**PS 18:0_18:1**

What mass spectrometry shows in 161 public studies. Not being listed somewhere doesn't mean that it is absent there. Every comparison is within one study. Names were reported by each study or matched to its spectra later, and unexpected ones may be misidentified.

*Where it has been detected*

- blood plasma (Homo sapiens): 11 studies
- liver (Mus musculus): 9 studies
- brain (Mus musculus): 7 studies
- blood serum (Homo sapiens): 6 studies
- feces (Mus musculus): 4 studies
- gastrocnemius muscle (Mus musculus): 3 studies
- heart (Mus musculus): 3 studies
- milk (Bos taurus): 2 studies
- cultured cells (Candida albicans): 2 studies
- CHO-K1 cells (Cricetulus griseus): 2 studies
- HCT116 cells (Homo sapiens): 2 studies
- MDA-MB-231 cells (Homo sapiens): 2 studies
- A549 cells (Homo sapiens): 2 studies
- tear fluid (Homo sapiens): 2 studies
- cervicovaginal fluid (Homo sapiens): 2 studies
- breast milk (Homo sapiens): 2 studies
- lung (Mus musculus): 2 studies
- striatum (Mus musculus): 2 studies
- tumor-associated macrophages (Mus musculus): 2 studies
- cecal contents (Mus musculus): 2 studies
- colon (Mus musculus): 2 studies
- skin (Mus musculus): 2 studies
- colon contents (Mus musculus): 2 studies
- cerebral cortex (Mus musculus): 2 studies
- quadriceps muscle (Mus musculus): 2 studies
- skin (Ahaetulla prasina): 1 study
- embryo (Anopheles gambiae): 1 study
- wing (Bombyx mori): 1 study
- BmN cells (Bombyx mori): 1 study
- milk (Bos grunniens): 1 study
- jejunum (Bos grunniens): 1 study
- jejunum (Bos grunniens with Escherichia coli): 1 study
- jejunum (Bos grunniens with Escherichia coli with Pediococcus pentosaceus): 1 study
- mammary epithelial cells (Bos taurus): 1 study
- milk (Bubalus bubalis): 1 study
- whole organism (Caenorhabditis elegans): 1 study
- milk (Camelus bactrianus): 1 study
- cultured cells (Candida glabrata): 1 study
- lung (Canis lupus familiaris): 1 study
- lung (Canis lupus familiaris with Toxocara canis): 1 study
- milk (Capra hircus): 1 study
- uterus (Capra hircus): 1 study
- CHO-K1 GS cells (Cricetulus griseus): 1 study
- CHO-S cells (Cricetulus griseus): 1 study
- CHO DG44 cells (Cricetulus griseus): 1 study
- CHO-DXB11 cells (Cricetulus griseus): 1 study
- HEK293 cells (Homo sapiens): 1 study
- nasal cavity (Homo sapiens): 1 study
- liver (Homo sapiens): 1 study
- HCCLM3 cells (Homo sapiens): 1 study
- NCI-H2452 cells (Homo sapiens): 1 study
- nasal lavage fluid (Homo sapiens): 1 study
- HEK293T cells (Homo sapiens): 1 study
- iPSC-derived brain organoids (Homo sapiens): 1 study
- colostrum (Homo sapiens): 1 study
- colorectal tumor (Homo sapiens): 1 study
- NCI-H460 cells (Homo sapiens): 1 study
- HEC-1-B cells (Homo sapiens): 1 study
- left atrial appendage (Homo sapiens): 1 study
- skin fibroblasts (Homo sapiens): 1 study
- seminal plasma (Homo sapiens): 1 study
- A549 cells (Homo sapiens with Alphainfluenzavirus influenzae): 1 study
- kidney (Homo sapiens): 1 study
- Hep3B cells (Homo sapiens): 1 study
- cortical organoids (Homo sapiens): 1 study
- SH-SY5Y cells (Homo sapiens): 1 study
- gastric cancer cell lines (Homo sapiens): 1 study
- breast (Homo sapiens): 1 study
- bronchial epithelial lining fluid (Homo sapiens): 1 study
- sputum (Homo sapiens): 1 study
- Ramos cells (Homo sapiens): 1 study
- saliva (Homo sapiens): 1 study
- urine (Homo sapiens): 1 study
- B cells (Homo sapiens): 1 study
- B cells (Homo sapiens with Human gammaherpesvirus 4): 1 study
- PC-3M cells (Homo sapiens): 1 study
- skin (Homo sapiens): 1 study
- patient-derived xenograft tumor (Homo sapiens with Mus musculus): 1 study
- breast tumor (Homo sapiens): 1 study
- leukocytes (Homo sapiens): 1 study
- uterine fluid (Homo sapiens): 1 study
- meningioma (Homo sapiens): 1 study
- MCF-7 cells (Homo sapiens): 1 study
- HepG2 cells (Homo sapiens): 1 study
- activated T cells (Homo sapiens): 1 study
- glioblastoma xenograft (Homo sapiens with Mus musculus): 1 study
- H9 embryonic stem cells (Homo sapiens): 1 study
- regulatory T cells (Homo sapiens): 1 study
- OVCAR-8 cells (Homo sapiens): 1 study
- 786-O cells (Homo sapiens): 1 study
- cerebral cortex (Homo sapiens): 1 study
- PANC-1 cells (Homo sapiens): 1 study
- SW1990 cells (Homo sapiens): 1 study
- pancreas (Homo sapiens): 1 study
- Panc 10.05 cells (Homo sapiens): 1 study
- ISE6 cells (Ixodes scapularis): 1 study
- ISE6 cells (Ixodes scapularis with Anaplasma phagocytophilum): 1 study
- ISE6 cells (Ixodes scapularis with Borrelia burgdorferi): 1 study
- ISE6 cells (Ixodes scapularis with Rickettsia buchneri): 1 study
- cultured cells (Komagataella phaffii): 1 study
- EO771 cells (Mus musculus): 1 study
- medial prefrontal cortex (Mus musculus): 1 study
- skin wound (Mus musculus): 1 study
- spleen B cells (Mus musculus): 1 study
- blood serum (Mus musculus): 1 study
- inguinal white adipose tissue (Mus musculus): 1 study
- tear fluid (Mus musculus): 1 study
- MSIE cells (Mus musculus): 1 study
- C2C12 cells (Mus musculus): 1 study
- hepatocytes (Mus musculus): 1 study
- milk (Mus musculus): 1 study
- colon contents (Mus musculus with Toxoplasma gondii): 1 study
- stomach (Mus musculus): 1 study
- lens (Mus musculus): 1 study
- lens fiber cells (Mus musculus): 1 study
- epididymal white adipose tissue (Mus musculus): 1 study
- skeletal muscle (Mus musculus): 1 study
- visceral white adipose tissue (Mus musculus): 1 study
- CD8-positive T cells (Mus musculus): 1 study
- embryonic stem cells (Mus musculus): 1 study
- prostate (Mus musculus): 1 study
- placenta (Mus musculus): 1 study
- kidney (Mus musculus): 1 study
- embryonic fibroblasts (Mus musculus): 1 study
- megakaryocytes (Mus musculus): 1 study
- bone marrow-derived macrophages (Mus musculus): 1 study
- macrophages (Mus musculus): 1 study
- colon contents (Mus musculus with Trichinella spiralis): 1 study
- hippocampus (Mus musculus): 1 study
- longissimus dorsi muscle (Ovis aries): 1 study
- skeletal muscle satellite cells (Ovis aries): 1 study
- milk (Ovis aries): 1 study
- blood serum (Rattus norvegicus): 1 study
- trigeminal nucleus caudalis (Rattus norvegicus): 1 study
- cardiomyocytes (Rattus norvegicus): 1 study
- cultured cells (Saccharomyces cerevisiae): 1 study
- blood serum (Sus scrofa): 1 study
- backfat (Sus scrofa): 1 study
- heart (Sus scrofa): 1 study
- milk (Sus scrofa): 1 study
- liver (Sus scrofa): 1 study
- larva (Tenebrio molitor): 1 study
- blubber (Tursiops truncatus): 1 study

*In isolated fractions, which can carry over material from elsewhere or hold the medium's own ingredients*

- adipocytes, culture medium (Homo sapiens): 1 study
- bone marrow-derived macrophages, culture medium (Mus musculus): 1 study
- brain, synaptic junctions (Mus musculus): 1 study
- brain, crude synaptosomal fraction (Rattus norvegicus): 1 study
- brain, synaptosomes (Rattus norvegicus): 1 study
- brain, synaptic junctions (Rattus norvegicus): 1 study

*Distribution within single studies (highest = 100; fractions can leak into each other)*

- Rattus norvegicus: fractions of brain: crude synaptosomal fraction 100, synaptic junctions 20, synaptosomes 15

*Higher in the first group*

- Newcastle disease virus infection (MOI 3, 24 h) vs mock [human A549 lung carcinoma cells]: 1.6x (n=5)
- influenza A H1N1 (WSN) infection vs mock [human A549 lung adenocarcinoma cells]: 1.5x (n=6)
- day 3 vs day 1 of megakaryocyte differentiation [megakaryocytes differentiated in culture with thrombopoietin from bone marrow cells of C57BL/6J mice]: quantified only in day 3 (n=3)
- day 7 vs day 1 of megakaryocyte differentiation [megakaryocytes differentiated in culture with thrombopoietin from bone marrow cells of C57BL/6J mice]: quantified only in day 7 (n=3)
- 48 h activation vs naive (0 h) [splenic CD8+ T cells from 8-week-old C57BL/6J mice, cultured in vitro]: 5.3x (n=3)
- 96 h after activation vs naive (0 h) [splenic CD8+ T cells from 8-week-old C57BL/6J mice, cultured in vitro]: 3.5x (n=3)
- ASN2 deletion vs wild type, both 3 h in DMEM [Candida glabrata cells incubated in DMEM]: 1.7x (n=6)
- antibiotic treatment vs untreated [feces of female C57BL/6J mice]: 7.4x (n=8)
- ischemia-reperfusion injury (45 days) vs uninjured, aged mice [kidneys of male C57BL/6J mice]: 3.1x (n=3)
- aged (12 months) vs young (8 weeks), both after ischemia-reperfusion injury [kidneys of male C57BL/6J mice]: 1.7x (n=3)
- day 7 thrombopoietin culture vs freshly isolated day 0 [megakaryocytes from bone marrow of C57BL/6J mice]: 3.1x (n=3)
- NF2 knockout vs control sgRNA [human NCI-H2452 pleural mesothelioma cells]: 1.8x (n=6)
- PDAC tumor vs non-tumor pancreatic tissue [pancreatic tissue from patients with pancreatic ductal adenocarcinoma]: 1.6x (n=33)
- Rhein hydrogel vs vehicle [biofilm-infected diabetic skin wound tissue of C57BL/6J mice]: 2x (n=3)
- dry eye disease vs healthy [human tear fluid collected on Schirmer strips]: 1.8x (n=3)

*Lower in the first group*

- ACAA1 deletion vs wild type, both 3 h in DMEM [Candida glabrata cells incubated in DMEM]: 2.3x (n=6)
- FSG67 vs DMSO vehicle, both 7 days with thrombopoietin [megakaryocytes from bone marrow of C57BL/6J mice]: 2.6x (n=3)
- Triacsin C vs DMSO vehicle, both 7 days with thrombopoietin [megakaryocytes from bone marrow of C57BL/6J mice]: 1.8x (n=3)
- grade III (anaplastic) vs grade I (benign) meningioma [human meningioma tumour tissue]: 1.5x (n=6)
- gonadotropin-treated idiopathic hypogonadotropic hypogonadism vs healthy [seminal plasma of men]: 1.5x (n=13)

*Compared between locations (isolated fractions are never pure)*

- synaptosomes vs crude synaptosomal fraction (P2) [Rattus norvegicus brain]: 5.1x lower (n=8)